# PC 14:0_18:1

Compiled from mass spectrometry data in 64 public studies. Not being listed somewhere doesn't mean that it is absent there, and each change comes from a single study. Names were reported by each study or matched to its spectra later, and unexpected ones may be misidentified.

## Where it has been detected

blood serum (Mus musculus) — 7 studies
blood serum (Homo sapiens) — 4 studies
blood plasma (Homo sapiens) — 4 studies
blood serum (Rattus norvegicus) — 2 studies
skin (Anas platyrhynchos) — 1 study
blood plasma (Canis lupus familiaris) — 1 study
blood plasma (Capra hircus) — 1 study
antler tip mesenchyme (Cervus nippon) — 1 study
blood serum (Gallus gallus) — 1 study
liver (Homo sapiens) — 1 study
HepG2 cells (Homo sapiens) — 1 study
NCI-H2452 cells (Homo sapiens) — 1 study
bronchoalveolar lavage fluid (Homo sapiens with Mycoplasma pneumoniae) — 1 study
vagina (Homo sapiens) — 1 study
HCT116 cells (Homo sapiens) — 1 study
Huh7 cells (Homo sapiens) — 1 study
colorectal tumor (Homo sapiens) — 1 study
breast cancer xenograft (Homo sapiens with Mus musculus) — 1 study
breast cancer xenograft (Homo sapiens with Mus musculus with Gallus gallus) — 1 study
diabetic foot ulcer (Homo sapiens with Staphylococcus aureus) — 1 study
NCI-H460 cells (Homo sapiens) — 1 study
HEC-1-B cells (Homo sapiens) — 1 study
N/TERT-1 cells (Homo sapiens) — 1 study
A549 cells (Homo sapiens) — 1 study
A549 cells (Homo sapiens with Alphainfluenzavirus influenzae) — 1 study
786-O xenograft tumor (Homo sapiens with Mus musculus) — 1 study
glioma cells (Homo sapiens) — 1 study
Hep3B cells (Homo sapiens) — 1 study
SH-SY5Y cells (Homo sapiens) — 1 study
gastric cancer cell lines (Homo sapiens) — 1 study
blood plasma (Homo sapiens with Trypanosoma brucei) — 1 study
uterine fluid (Homo sapiens) — 1 study
OVCAR-8 cells (Homo sapiens) — 1 study
follicular fluid (Homo sapiens) — 1 study
PANC-1 cells (Homo sapiens) — 1 study
breast cancer cell lines (Homo sapiens) — 1 study
EO771 cells (Mus musculus) — 1 study
hippocampus (Mus musculus) — 1 study
RAW264.7 cells (Mus musculus) — 1 study
BV-2 cells (Mus musculus) — 1 study
skin wound (Mus musculus) — 1 study
skin (Mus musculus) — 1 study
MC3T3-E1 cells (Mus musculus) — 1 study
C2C12 cells (Mus musculus) — 1 study
milk (Mus musculus) — 1 study
colorectal tumor (Mus musculus) — 1 study
brain (Mus musculus) — 1 study
cerebral cortex (Mus musculus) — 1 study
retina (Mus musculus) — 1 study
liver (Silurus meridionalis) — 1 study
backfat (Sus scrofa) — 1 study
placenta (Sus scrofa) — 1 study
milk (Sus scrofa) — 1 study
blood serum (Sus scrofa) — 1 study

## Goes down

dietary ε-polylysine 300 mg/kg vs no ε-polylysine, in blood plasma of male C57BL/6J mice: 2x (n=10)
dietary ε-polylysine 600 mg/kg vs no ε-polylysine, in blood plasma of male C57BL/6J mice: 2.5x (n=10)
dietary ε-polylysine 1200 mg/kg vs no ε-polylysine, in blood plasma of male C57BL/6J mice: 2.5x (n=10)
Faecalibacterium prausnitzii plus Peptostreptococcus stomatis vs no bacterial intervention, in colorectal tumours of AOM/DSS-treated female C57BL/6J mice: 6x (n=3)
palmitoleic acid (5 µM, 2 days) vs DMSO, in mouse EO771 breast cancer cells: 1.7x (n=3)
3-bromopyruvate (2 h) vs water vehicle, in human Hep-G2 hepatoblastoma cells: 1.7x (n=4)